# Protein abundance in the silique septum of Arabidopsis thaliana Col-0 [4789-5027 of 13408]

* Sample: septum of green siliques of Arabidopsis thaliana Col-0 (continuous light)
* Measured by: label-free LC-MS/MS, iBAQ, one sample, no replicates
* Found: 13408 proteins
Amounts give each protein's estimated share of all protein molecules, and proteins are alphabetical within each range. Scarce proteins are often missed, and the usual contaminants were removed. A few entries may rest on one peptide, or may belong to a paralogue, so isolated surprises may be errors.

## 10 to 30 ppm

| gene | accession | description |
| --- | --- | --- |
| AAH | O49434 | Allantoate deiminase |
| ACA1 | Q37145 | Calcium-transporting ATPase 1 |
| ADT5 | Q9FNJ8 | Arogenate dehydratase 5, chloroplastic |
| AGD12 | Q9FVJ3 | ADP-ribosylation factor GTPase-activating protein AGD12 |
| AGD6 | Q9M354 | Probable ADP-ribosylation factor GTPase-activating protein AGD6 |
| AHL1 | Q8VYJ2 | AT-hook motif nuclear-localized protein 1 |
| AHL11 | Q8L7L5 | AT-hook motif nuclear-localized protein 11 |
| AHL14 | A1L4X7 | AT-hook motif nuclear-localized protein 14 |
| AIG2LD | A8MRP2 | AIG2-like protein D |
| ALB3 | Q8LBP4 | Inner membrane protein ALBINO3, chloroplastic |
| ALB4 | Q9FYL3 | ALBINO3-like protein 1, chloroplastic |
| ALIS3 | Q9SLK2 | ALA-interacting subunit 3 |
| ALS | P17597 | Acetolactate synthase, chloroplastic |
| ANTR4 | Q66GI9 | Probable anion transporter 4, chloroplastic |
| ARAD1 | Q6DBG8 | Probable arabinosyltransferase ARAD1 |
| At1g03280 | AT1G03280 | TFIIE-alpha 1 |
| At1g04290 | AT1G04290 | (thale cress) hypothetical protein |
| At1g09740 | AT1G09740 | (thale cress) hypothetical protein |
| At1g10865 | AT1G10865 | Cytochrome C oxidase assembly factor |
| At1g13190 | AT1G13190 | F3F19.21 protein |
| At1g20540 | AT1G20540 | Transducin/WD40 repeat-like superfamily protein |
| At1g20760 | AT1G20760 | Uncharacterized protein At1g20760 |
| At1g23180 | AT1G23180 | ARM repeat superfamily protein |
| At1g29370 | AT1G29370 | GBF-interacting protein 1 N-terminal domain-containing protein |
| At1g32520 | AT1G32520 | Uncharacterized protein At1g32520 |
| At1g33610 | AT1G33610 | Uncharacterized protein |
| AT1G34350 | AT1G34350 |  |
| AT1G42470 | AT1G42470 |  |
| AT1G45688 | AT1G45688 |  |
| At1g58430 | Q9C648 | GDSL esterase/lipase At1g58430 |
| At1g64430 | AT1G64430 | AT1G64430 protein |
| At1g64710 | Q8VZ49 | Alcohol dehydrogenase-like 4 |
| At1g67390 | Q9FYF4 | Putative F-box protein At1g67390 |
| At1g72690 | AT1G72690 | At1g72690 |
| At1g77520 | AT1G77520 | At1g77520 |
| At2g01220 | AT2G01220 | Uncharacterized protein At2g01220 |
| At2g04650 | AT2G04650 | Uncharacterized protein |
| At2g16930 | AT2G16930 | 50S ribosomal protein L27 |
| At2g21590 | Q9SIK1 | Probable glucose-1-phosphate adenylyltransferase large subunit, chloroplastic |
| At2g25670 | AT2G25670 | (thale cress) hypothetical protein |
| At2g27500 | Q9ZQG9 | Glucan endo-1,3-beta-glucosidase 14 |
| At2g29320 | Q9ZW15 | Tropinone reductase homolog At2g29320 |
| At2g29590 | AT2G29590 | Acyl-coenzyme A thioesterase 13 |
| At2g31350 | Q9SID3 | Hydroxyacylglutathione hydrolase 2, mitochondrial |
| At2g36290 | AT2G36290 | Alpha/beta-Hydrolases superfamily protein |
| At2g38840 | AT2G38840 | Putative guanylate binding protein |
| At2g39630 | AT2G39630 | Nucleotide-diphospho-sugar transferases superfamily protein |
| At2g43630 | AT2G43630 | Nucleusenvelope protein |
| At2g46100 | AT2G46100 | (thale cress) hypothetical protein |
| At3g03340 | AT3G03340 | Uncharacterized protein At3g03340 |
| At3g04010 | AT3G04010 | glucan endo-1,3-beta-D-glucosidase |
| At3g04200 | Q9M8X6 | Germin-like protein subfamily 1 member 6 |
| At3g05190 | Q8W0Z7 | Branched-chain-amino-acid aminotransferase-like protein 1 |
| At3g08680 | Q9C9Y8 | Probable inactive receptor kinase At3g08680 |
| At3g13410 | AT3G13410 | 2-C-methyl-D-erythritol 4-phosphate cytidylyltransferase |
| At3g17350 | AT3G17350 | non-specific serine/threonine protein kinase |
| At3g17900 | AT3G17900 | AT3g17900/MEB5_12 |
| At3g18940 | AT3G18940 | Uncharacterized protein At3g18940 |
| At3g19950 | Q8LPN7 | E3 ubiquitin-protein ligase RING1-like |
| At3g25640 | AT3G25640 | Protein MIZU-KUSSEI 1 |
| At3g26560 | Q38953 | Probable pre-mRNA-splicing factor ATP-dependent RNA helicase DEAH5 |
| AT3G42850 | AT3G42850 |  |
| At3g51250 | Q9SD22 | Senescence/dehydration-associated protein At3g51250 |
| At3g51510 | AT3G51510 | (thale cress) hypothetical protein |
| At3g53560 | AT3G53560 | Uncharacterized protein |
| At3g59650 | AT3G59650 | Large ribosomal subunit protein mL43 |
| At3g59980 | AT3G59980 | (thale cress) hypothetical protein |
| At3g60510 | Q5XF59 | 3-hydroxyisobutyryl-CoA hydrolase-like protein 1, mitochondrial |
| At4g00780 | AT4G00780 | MATH domain-containing protein |
| At4g01290 | AT4G01290 | Uncharacterized protein At4g01290 |
| At4g01650 | AT4G01650 | Polyketide cyclase / dehydrase and lipid transport protein |
| At4g01700 | AT4G01700 | Glycoside hydrolase family 19 catalytic domain-containing protein |
| At4g11860 | AT4G11860 | Uncharacterized protein AT4g11860 |
| At4g17650 | AT4G17650 | (thale cress) hypothetical protein |
| At4g24160 | O22975 | 1-acylglycerol-3-phosphate O-acyltransferase |
| At4g24810 | AT4G24810 | Uncharacterized protein At4g24810 |
| At4g26860 | AT4G26860 | Pyridoxal phosphate homeostasis protein |
| At4g30490 | AT4G30490 | AFG1-like ATPase family protein |
| AT4G30996 | AT4G30996 |  |
| At4g32930 | AT4G32930 | Uncharacterized protein |
| At4g33540 | AT4G33540 | Metallo-beta-lactamase family protein |
| At4g36010 | AT4G36010 | Pathogenesis-related thaumatin superfamily protein |
| At5g01260 | AT5G01260 | Carbohydrate-binding-like fold |
| At5g06120 | AT5G06120 | ARM repeat superfamily protein |
| At5g15610 | AT5G15610 | Uncharacterized protein At5g15610 |
| AT5G17640 | AT5G17640 |  |
| At5g17670 | AT5G17670 | GPI inositol-deacylase |
| At5g20200 | AT5G20200 | Nucleoporin-like protein |
| AT5G22850 | AT5G22850 |  |
| At5g23390 | AT5G23390 | AT5g23390/T32G24_2 |
| At5g24690 | AT5G24690 | Uncharacterized protein At5g24690 |
| At5g26692 | AT5G26692 | Membrane lipoprotein |
| At5g38900 | AT5G38900 | DSBA-like thioredoxin domain-containing protein |
| At5g41330 | Q9FN67 | BTB/POZ domain-containing protein At5g41330 |
| At5g42895 | AT5G42895 | ECA1 gametogenesis related family protein |
| AT5G43100 | AT5G43100 |  |
| At5g45020 | AT5G45020 | AT5g45020/K21C13_21 |
| AT5G48650 | AT5G48650 |  |
| At5g50840 | AT5G50840 | Alpha-taxilin-like protein |
| At5g51960 | AT5G51960 | (thale cress) hypothetical protein |
| At5g56900 | Q84WU9 | Zinc finger CCCH domain-containing protein 64 |
| At5g58480 | Q9FGH4 | Glucan endo-1,3-beta-glucosidase 9 |
| At5g59390 | AT5G59390 | XH/XS domain-containing protein |
| At5g63240 | AT5G63240 | X8 domain-containing protein |
| At5g64160 | AT5G64160 | (thale cress) hypothetical protein |
| AT5G66860 | AT5G66860 |  |
| BGLU10 | Q93ZI4 | Beta-glucosidase 10 |
| BHLH123 | Q8GXT3 | Transcription factor bHLH123 |
| BHP | Q93Z30 | Serine/threonine-protein kinase 12 |
| BOLA1 | Q682I1 | Protein BOLA1, chloroplastic |
| CBL3 | Q8LEM7 | Calcineurin B-like protein 3 |
| CBP60B | Q9FKL6 | Calmodulin-binding protein 60 B |
| CBSDUF6 | Q8VZI2 | DUF21 domain-containing protein At4g33700 |
| CBSX1 | O23193 | CBS domain-containing protein CBSX1, chloroplastic |
| CDS2 | O49639 | Phosphatidate cytidylyltransferase 2 |
| CHR11 | Q8RWY3 | ISWI chromatin-remodeling complex ATPase CHR11 |
| CKS1 | O23249 | Cyclin-dependent kinases regulatory subunit 1 |
| CLPF | Q67Y99 | Clp protease adapter protein ClpF, chloroplastic |
| COG2 | F4JRR1 | Conserved oligomeric Golgi complex subunit 2 |
| COG5 | Q9C9V9 | Conserved oligomeric Golgi complex subunit 5 |
| COG6 | Q6NMI3 | Conserved oligomeric Golgi complex subunit 6 |
| CPK32 | Q6NLQ6 | Calcium-dependent protein kinase 32 |
| CRR41 | Q9C685 | Protein CHLORORESPIRATORY REDUCTION 41, chloroplastic |
| CSN2 | Q8W207 | COP9 signalosome complex subunit 2 |
| CSU1 | Q9SY88 | E3 ubiquitin-protein ligase CSU1 |
| CWINV3 | Q67XZ3 | Beta-fructofuranosidase, insoluble isoenzyme CWINV3 |
| DAD1 | Q39080 | Dolichyl-diphosphooligosaccharide--protein glycosyltransferase subunit DAD1 |
| DEGP9 | Q9FL12 | Protease Do-like 9 |
| DER2.1 | Q8VZ96 | Derlin-2.1 |
| DIR14 | Q9T019 | Dirigent protein 14 |
| ECH | Q8LEK2 | Golgi apparatus membrane protein-like protein ECHIDNA |
| ELC | Q9LHG8 | Protein ELC |
| EMB1796 | Q9M3A8 | Pentatricopeptide repeat-containing protein At3g49240, mitochondrial |
| EMB2247 | F4KE63 | Valine--tRNA ligase, chloroplastic/mitochondrial 2 |
| EML1 | Q9C7C4 | Protein EMSY-LIKE 1 |
| EXPA9 | Q9LZ99 | Expansin-A9 |
| FDC1 | O23344 | Ferredoxin C 1, chloroplastic |
| FLN2 | F4I0K2 | Fructokinase-like 2, chloroplastic |
| FRS8 | Q9S793 | Protein FAR1-RELATED SEQUENCE 8 |
| FTRA1 | Q9FHL4 | Ferredoxin-thioredoxin reductase subunit A1, chloroplastic |
| FYPP1 | Q9SX52 | Phytochrome-associated serine/threonine-protein phosphatase 1 |
| FZL | Q1KPV0 | Probable transmembrane GTPase FZO-like, chloroplastic |
| GH3.6 | Q9LSQ4 | Indole-3-acetic acid-amido synthetase GH3.6 |
| HEN2 | Q9ZVW2 | DExH-box ATP-dependent RNA helicase DExH10 |
| HGL1 | AT3G23640 |  |
| HOS15 | Q9FN19 | WD40 repeat-containing protein HOS15 |
| HY5 | O24646 | Transcription factor HY5 |
| IF3-2 | O82234 | Translation initiation factor IF3-2, chloroplastic |
| IMPA3 | O04294 | Importin subunit alpha-3 |
| KCS2 | Q5XEP9 | 3-ketoacyl-CoA synthase 2 |
| KIN11 | P92958 | SNF1-related protein kinase catalytic subunit alpha KIN11 |
| KIN14B | Q9FKP4 | Kinesin-like protein KIN-14B |
| LAP3 | Q8RX72 | Leucine aminopeptidase 3, chloroplastic |
| LCAT3 | Q93V61 | Phospholipase A(1) LCAT3 |
| LEA14 | O03983 | Probable desiccation-related protein LEA14 |
| LIS | O22212 | U4/U6 small nuclear ribonucleoprotein PRP4-like protein |
| LON2 | O64948 | Lon protease homolog 2, peroxisomal |
| LPEAT2 | Q8S8S2 | Lysophospholipid acyltransferase LPEAT2 |
| LPPG | Q6NLA5 | Lipid phosphate phosphatase gamma |
| MBD1 | Q5XEN5 | Methyl-CpG-binding domain-containing protein 1 |
| MED18 | Q9SJZ6 | Mediator of RNA polymerase II transcription subunit 18 |
| MEMB11 | Q9SJL6 | Membrin-11 |
| MFDX1 | Q9M0V0 | Adrenodoxin-like protein 1, mitochondrial |
| MOCS3 | Q9ZNW0 | Adenylyltransferase and sulfurtransferase MOCS3 |
| MTV1 | Q9C5H4 | Protein MODIFIED TRANSPORT TO THE VACUOLE 1 |
| MVD2 | F4JCU3 | Diphosphomevalonate decarboxylase MVD2, peroxisomal |
| ndhI | P56755 | NAD(P)H-quinone oxidoreductase subunit I, chloroplastic |
| ndhJ | P56754 | NAD(P)H-quinone oxidoreductase subunit J, chloroplastic |
| ndhU | Q84VQ4 | NAD(P)H-quinone oxidoreductase subunit U, chloroplastic |
| NFYB1 | Q9SLG0 | Nuclear transcription factor Y subunit B-1 |
| NFYC1 | Q9SMP0 | Nuclear transcription factor Y subunit C-1 |
| NPF2.13 | Q8RX77 | Protein NRT1/ PTR FAMILY 2.13 |
| NUDT20 | Q8VXZ0 | Nudix hydrolase 20, chloroplastic |
| NUP85 | Q8RXH2 | Nuclear pore complex protein NUP85 |
| OEP21B | Q9FPG2 | Outer envelope pore protein 21B, chloroplastic |
| OFUT15 | F4HYR4 | O-fucosyltransferase 15 |
| P23-2 | Q6ID70 | Co-chaperone protein p23-2 |
| PAD2 | O24616 | Proteasome subunit alpha type-7-B |
| PBL16 | Q9FM85 | Probable serine/threonine-protein kinase PBL16 |
| PDE338 | Q9M9H4 | Protein PIGMENT DEFECTIVE 338, chloroplastic |
| PDF1B | Q9FUZ2 | Peptide deformylase 1B, chloroplastic/mitochondrial |
| PDIL2-2 | Q9MAU6 | Protein disulfide-isomerase like 2-2 |
| PDP3 | Q9FNE4 | PWWP domain-containing protein 3 |
| PDV2 | Q9XII1 | Plastid division protein PDV2 |
| PEP | Q9SZH4 | RNA-binding KH domain-containing protein PEPPER |
| PER9 | Q96512 | Peroxidase 9 |
| PEX11A | Q9FZF1 | Peroxisomal membrane protein 11A |
| PFD1 | Q94AF7 | Prefoldin subunit 1 |
| PFK2 | Q9FIK0 | ATP-dependent 6-phosphofructokinase 2 |
| PME67 | Q9LSP1 | Probable pectinesterase 67 |
| PRP2 | Q9SKP9 | Proline-rich protein 2 |
| PUX11 | Q9ZW74 | Plant UBX domain-containing protein 11 |
| PYRR | Q9STY4 | Riboflavin biosynthesis protein PYRR, chloroplastic |
| RABA1F | Q9FJH0 | Ras-related protein RABA1f |
| RABG3B | O04157 | Ras-related protein RABG3b |
| RAD23B | Q84L33 | Ubiquitin receptor RAD23b |
| RER1 | Q9FGP9 | Protein RETICULATA-RELATED 1, chloroplastic |
| RIBA1 | P47924 | Bifunctional riboflavin biosynthesis protein RIBA 1, chloroplastic |
| RICE2 | Q9FNG3 | Protein RISC-INTERACTING CLEARING 3'-5' EXORIBONUCLEASE 2 |
| RRC1 | Q9C5J3 | Protein RRC1 |
| RRP46 | Q9LX74 | Exosome complex exonuclease RRP46 homolog |
| SBT2.5 | O64481 | Subtilisin-like protease SBT2.5 |
| SBT2.6 | Q9SZV5 | Subtilisin-like protease SBT2.6 |
| SDC | Q9MA74 | Serine decarboxylase |
| SDH3-1 | AT5G09600 |  |
| SQD2 | Q8S4F6 | Sulfoquinovosyl transferase SQD2 |
| SR | Q2PGG3 | Serine racemase |
| SRK2C | Q9M9E9 | Serine/threonine-protein kinase SRK2C |
| SS3 | F4IAG2 | Starch synthase 3, chloroplastic/amyloplastic |
| STL2 | Q9SCN0 | Probable glycosyltransferase STELLO2 |
| STP4 | Q39228 | Sugar transport protein 4 |
| SUC4 | Q9FE59 | Sucrose transport protein SUC4 |
| SYN4 | Q8W1Y0 | Sister chromatid cohesion 1 protein 4 |
| SYP61 | Q946Y7 | Syntaxin-61 |
| TATA | Q9LKU2 | Sec-independent protein translocase protein TATA, chloroplastic |
| THIM | Q9LIQ4 | Hydroxyethylthiazole kinase |
| TMN2 | Q940S0 | Transmembrane 9 superfamily member 2 |
| TMN4 | Q9FHT4 | Transmembrane 9 superfamily member 4 |
| TOM2AH1 | Q9SVU4 | Tetraspanin-20 |
| TRM112B | Q9C9R3 | Multifunctional methyltransferase subunit TRM112 homolog B |
| TYRAAT2 | Q9LMR3 | Arogenate dehydrogenase 2, chloroplastic |
| UBC32 | Q9LSP7 | Ubiquitin-conjugating enzyme E2 32 |
| UBC6 | P42750 | Ubiquitin-conjugating enzyme E2 6 |
| UDP-GALT1 | Q9C521 | UDP-galactose transporter 1 |
| UGT71C5 | Q9FE68 | UDP-glycosyltransferase 71C5 |
| UGT78D2 | Q9LFJ8 | Flavonol 3-O-glucosyltransferase |
| VHA-d1 | Q9LJI5 | V-type proton ATPase subunit d1 |
| VIP6 | B5X0I6 | Protein CTR9 homolog |
| VPS39 | Q8L5Y0 | Vacuolar sorting protein 39 |
| VPS54 | F4JT76 | Vacuolar protein sorting-associated protein 54, chloroplastic |
| WHY2 | Q8VYF7 | Single-stranded DNA-binding protein WHY2, mitochondrial |
| WPP1 | Q9FMH6 | WPP domain-containing protein 1 |
| XCT | Q8H110 | Protein XAP5 CIRCADIAN TIMEKEEPER |
| XGD1 | Q94AA9 | Xylogalacturonan beta-1,3-xylosyltransferase |
| XPT | Q9LF61 | Xylulose 5-phosphate/phosphate translocator, chloroplastic |
| XRN2 | Q9FQ02 | 5'-3' exoribonuclease 2 |
| XRN3 | Q9FQ03 | 5'-3' exoribonuclease 3 |
| XTH19 | Q9M0D1 | Xyloglucan endotransglucosylase/hydrolase protein 19 |
| ycf4 | P56788 | Photosystem I assembly protein Ycf4 |